== Xylitol ==

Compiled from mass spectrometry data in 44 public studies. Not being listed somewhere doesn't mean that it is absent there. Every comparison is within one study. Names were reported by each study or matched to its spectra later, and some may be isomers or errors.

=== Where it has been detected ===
- feces (Homo sapiens); 5 studies
- urine (Homo sapiens); 5 studies
- feces (Mus musculus); 4 studies
- cecal contents (Gallus gallus); 2 studies
- cultured cells (Staphylococcus aureus); 2 studies
- guard cells (Brassica napus); 1 study
- biofilm (Candida albicans); 1 study
- biofilm (Candida albicans with Staphylococcus aureus); 1 study
- cultured cells (Chaetoceros sp.); 1 study
- larva (Danio rerio); 1 study
- cultured cells (Ditylum sp.); 1 study
- cultured cells (Dunaliella sp.); 1 study
- blood plasma (Equus caballus); 1 study
- tempeh (Glycine max with Rhizopus sp.); 1 study
- blood plasma (Homo sapiens); 1 study
- saliva (Homo sapiens); 1 study
- blood serum (Homo sapiens); 1 study
- leaf (Hordeum vulgare); 1 study
- flower (Kalanchoe fedtschenkoi); 1 study
- shoot tip (Kalanchoe fedtschenkoi); 1 study
- root tip (Kalanchoe fedtschenkoi); 1 study
- stem (Kalanchoe fedtschenkoi); 1 study
- kidney (Mus musculus); 1 study
- cecal content (Mus musculus); 1 study
- urine (Mus musculus); 1 study
- blood serum (Mus musculus); 1 study
- liver (Mus musculus); 1 study
- leaf (Nicotiana tabacum); 1 study
- cultured cells (Phaeodactylum tricornutum); 1 study
- leaf (Pisum sativum); 1 study
- root (Populus trichocarpa); 1 study
- urine (Rattus norvegicus); 1 study
- whole plant (Spirodela polyrhiza); 1 study
- biofilm (Staphylococcus aureus); 1 study
- spike (Triticum aestivum); 1 study
- leaf (Withania somnifera); 1 study
- grassland soil (microbial community); 1 study
- compost (microbial community with Agaricus bisporus); 1 study

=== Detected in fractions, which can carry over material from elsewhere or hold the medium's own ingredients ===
- root exudate, root exudates (Achillea millefolium); 1 study
- root exudate, root exudates (Alopecurus pratensis); 1 study
- seedling, exudate (Arabidopsis thaliana); 1 study
- root exudate, root exudates (Arrhenatherum elatius); 1 study
- root exudate, root exudates (Galium verum); 1 study
- root exudate, root exudates (Lolium perenne); 1 study
- root exudate, root exudates (Plantago lanceolata); 1 study
- root exudate, root exudates (Ranunculus acris); 1 study
- biological soil crust, soil water (microbial community); 1 study

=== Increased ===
- bare (plant exclusion) vs vegetated grassland, in topsoil (0–10 cm) from field plots of a grassland plant-exclusion experiment: 2x (n=7)

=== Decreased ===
- human serum vs RPMI medium, in Staphylococcus aureus strain BPH2900 cells: 1.9x (n=6)
- 12 months vs 6 months, vaginally delivered non-allergic infants, in feces of human infants at risk of allergy: 3.2x (n=39)
- deoxynivalenol vs water mock at 24 h, cultivar Remus, in treated spikelets with rachis from flowering ears of Triticum aestivum: 1.8x (n=5)

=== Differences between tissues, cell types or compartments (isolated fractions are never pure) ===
- stem vs mature leaf, in Kalanchoe fedtschenkoi: 2x lower (n=3)